LNFP III

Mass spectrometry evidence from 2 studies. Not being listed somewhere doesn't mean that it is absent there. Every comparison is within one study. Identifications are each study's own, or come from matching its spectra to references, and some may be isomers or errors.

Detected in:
- milk (Bos grunniens)  1 study
- milk (Capra hircus)  1 study
- milk (Equus asinus)  1 study
- milk (Equus caballus)  1 study
- feces (Homo sapiens)  1 study
- milk (Homo sapiens)  1 study